Lipid mediators in mouse bronchoalveolar lavage fluid 10 days after influenza X31 infection compared with mock infection

C57BL/6 mice were infected with 200,000 PFU of the reassortant influenza A strain X31, and airway lavage fluid taken 10 days later, around the time the infection is normally being cleared, was compared with lavage from PBS-treated mice sampled at day 13. Free fatty acids and oxylipins were measured by targeted LC-MS/MS.

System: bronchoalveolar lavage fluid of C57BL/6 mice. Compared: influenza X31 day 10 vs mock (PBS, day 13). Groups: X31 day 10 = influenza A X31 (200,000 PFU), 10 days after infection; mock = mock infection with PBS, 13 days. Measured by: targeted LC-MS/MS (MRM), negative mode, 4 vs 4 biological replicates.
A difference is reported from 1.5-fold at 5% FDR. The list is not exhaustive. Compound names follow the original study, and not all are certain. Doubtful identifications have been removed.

Of 65 compounds compared, 21 were higher and 5 lower in “X31 day 10” than in “mock”.

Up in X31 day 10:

| compound | factor |
| --- | --- |
| 17-HDoHE | 10-fold |
| 15-HEPE | 9.8-fold |
| 8-HDoHE | 8.8-fold |
| 14-HDoHE | 8.4-fold |
| 10-HDoHE | 5.9-fold |
| 15-HETrE | 4.5-fold |
| 15-HETE | 4.1-fold |
| 14,15-EET | 3.8-fold |
| 11-HDoHE | 3.7-fold |
| tetranor-12R-HETE | 3.7-fold |
| 18-HETE | 3.6-fold |
| 12-HEPE | 3.5-fold |
| 19,20-DiHDPA | 3.1-fold |
| 8-HETE | 3-fold |
| 16-HDoHE | 2.9-fold |
| 12-HETE | 2.7-fold |
| Adrenic acid | 2.7-fold |
| Prostaglandin J2 | 2.7-fold |
| Prostaglandin F1alpha | 2.6-fold |
| 13-HDoHE | 2.5-fold |
| Arachidonic acid | 2.1-fold |

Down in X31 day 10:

| molecule | factor |
| --- | --- |
| 15-Keto-prostaglandin E2 | 8.9-fold |
| LTD4 | 6.1-fold |
| Prostaglandin F2alpha | 4.2-fold |
| 6-keto-Prostaglandin F1alpha | 3.9-fold |
| 9,10-EpOME | 3.3-fold |

The largest increases are in hydroxylated products of DHA and EPA, such as 17-HDoHE, 15-HEPE, 8-HDoHE and 14-HDoHE; 17-HDoHE and 14-HDoHE are pathway intermediates toward resolvins and maresins. Several prostanoids (15-keto-PGE2, prostaglandin F2alpha, 6-keto-PGF1alpha) and LTD4 are lower than in mock lavage.